Tryptophan metabolites in human plasma across healthy donors and the clinical forms of chronic Chagas disease

Heparinized plasma was collected from healthy donors and from untreated patients with chronic Trypanosoma cruzi infection. Patients were classed by ECG and chest X-ray as indeterminate (seropositive without heart disease) or as having mild or severe chronic Chagas cardiomyopathy. A targeted LC-MS/MS panel measured tryptophan and its breakdown products from the kynurenine, serotonin and indole pathways, some of which activate the aryl hydrocarbon receptor, an anti-inflammatory regulator.

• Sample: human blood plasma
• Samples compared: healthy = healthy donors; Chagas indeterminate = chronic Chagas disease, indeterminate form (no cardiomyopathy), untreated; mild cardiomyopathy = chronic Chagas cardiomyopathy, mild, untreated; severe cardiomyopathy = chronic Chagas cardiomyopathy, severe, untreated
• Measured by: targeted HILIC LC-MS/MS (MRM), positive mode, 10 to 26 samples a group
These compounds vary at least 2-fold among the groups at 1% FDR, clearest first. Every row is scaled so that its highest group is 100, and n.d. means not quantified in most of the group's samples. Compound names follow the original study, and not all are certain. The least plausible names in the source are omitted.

• N-Acetylserotonin; healthy = 21, Chagas indeterminate = 26, mild cardiomyopathy = 28, severe cardiomyopathy = 100
• Serotonin; healthy = 23, Chagas indeterminate = 97, mild cardiomyopathy = 100, severe cardiomyopathy = 48
• 5-Hydroxytryptophan; healthy = 23, Chagas indeterminate = 96, mild cardiomyopathy = 100, severe cardiomyopathy = 55
• Xanthurenic acid; healthy = 100, Chagas indeterminate = 54, mild cardiomyopathy = 54, severe cardiomyopathy = 34
• Kynurenine; healthy = 50, Chagas indeterminate = 73, mild cardiomyopathy = 68, severe cardiomyopathy = 100

N-acetylserotonin, the intermediate between serotonin and melatonin, peaks in severe cardiomyopathy and stays low in the other groups. Xanthurenic acid, a kynurenine-pathway branch product, is highest in healthy donors, while kynurenine is highest in severe disease. Serotonin and 5-hydroxytryptophan peak in the indeterminate and mild groups. Plasma was spun at low speed, so it may have kept platelets, which store serotonin.